== Colonic versus duodenal contents metabolites in control C57BL/6 mice ==

Luminal contents were scraped from the colon and the duodenum of male C57BL/6 mice that drank water, the controls of an alcohol study. Both were profiled by untargeted negative-mode LC-MS/MS. The duodenum receives bile and digestive secretions, while the colon hosts a dense bacterial community that transforms host and dietary compounds.

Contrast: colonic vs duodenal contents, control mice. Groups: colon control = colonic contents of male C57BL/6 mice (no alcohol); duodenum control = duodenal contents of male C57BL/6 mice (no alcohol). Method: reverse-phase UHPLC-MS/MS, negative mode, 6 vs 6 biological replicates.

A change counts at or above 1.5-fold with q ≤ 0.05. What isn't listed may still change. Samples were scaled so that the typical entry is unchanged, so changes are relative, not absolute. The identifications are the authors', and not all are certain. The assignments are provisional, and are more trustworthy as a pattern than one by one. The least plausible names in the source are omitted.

Of 116 compounds tested, 18 were higher and 13 lower in “colon control” than in “duodenum control”.

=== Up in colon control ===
metabolite,fold change,consistent replicates
Lithocholic acid,33×,5/6
Xanthurenic acid,13×,5/6
Kynurenine,9×,6/6
Glutaric acid,8.7×,6/6
Cholesterol sulfate,8.5×,5/6
Dihomo-gamma-linolenic acid,6.6×,6/6
4-Pyridoxic acid,5.3×,5/6
Suberic acid,5.2×,6/6
Pimelic acid,4.5×,6/6
Azelaic acid,3.8×,6/6
N-Acetylglucosamine,3.7×,5/6
N-Acetylneuraminic acid,3.7×,6/6
2-Hydroxy-3-methylbutyric acid,3.4×,6/6
N-Acetyltyrosine,3.3×,6/6
N-Acetylaspartic acid,3×,6/6
Citrulline,2.6×,6/6
Picolinic acid,2×,6/6
Isobutyrylglycine,1.9×,6/6

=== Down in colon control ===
name,fold change,consistent replicates
LPC 18:2,13×,6/6
Taurochenodeoxycholic acid,11×,6/6
3-Ureidopropionic acid,8.6×,6/6
Histidine,4.4×,6/6
Taurolithocholic acid,4.1×,6/6
MG 18:2,3.5×,6/6
Ala-Trp,3.1×,6/6
Asp-Glu,2.9×,6/6
"9,10-DiHOME",2.6×,6/6
Gluconic acid,2.2×,6/6
Serine,2.1×,6/6
Cystine,1.8×,6/6
Uric acid,1.7×,5/6

The colon has far more lithocholic acid, a secondary bile acid produced by bacteria, and far less of the conjugated bile acids taurochenodeoxycholic and taurolithocholic acid. This fits bacterial deconjugation and dehydroxylation of bile acids along the gut. Tryptophan metabolites kynurenine and xanthurenic acid are also higher in the colon, whereas histidine, serine and lysophosphatidylcholine 18:2 are higher in the duodenum.